== Pro-His ==

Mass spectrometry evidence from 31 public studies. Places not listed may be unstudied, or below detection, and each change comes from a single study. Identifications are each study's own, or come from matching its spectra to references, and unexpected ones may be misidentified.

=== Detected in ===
feces (Mus musculus)  6 studies
colon contents (Mus musculus)  3 studies
intestinal contents (Larimichthys crocea)  2 studies
cecal contents (Mus musculus)  2 studies
intestinal contents (Acrossocheilus fasciatus)  1 study
whole body (Anopheles coluzzii with Plasmodium falciparum)  1 study
hemolymph (Apis mellifera)  1 study
midgut (Bombyx mori)  1 study
cultured cells (Escherichia coli)  1 study
cecal contents (Gallus gallus)  1 study
cultured cells (Hannaella zeae)  1 study
feces (Homo sapiens)  1 study
colorectum (Homo sapiens)  1 study
4T1 tumor (Mus musculus)  1 study
colon (Mus musculus)  1 study
gill (Penaeus vannamei)  1 study
colon (Rattus norvegicus)  1 study
cecal contents (Rattus norvegicus)  1 study
cultured cells (Staphylococcus aureus)  1 study

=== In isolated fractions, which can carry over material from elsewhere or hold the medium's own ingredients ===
cultured cells, culture medium (Lacticaseibacillus rhamnosus)  1 study
cultured cells, culture medium (Saccharomyces cerevisiae)  1 study
cultured cells, culture medium (Streptomyces sp. HU2014)  1 study

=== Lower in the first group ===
feces of mice | DSS-induced colitis vs healthy | 2.6-fold (n=9)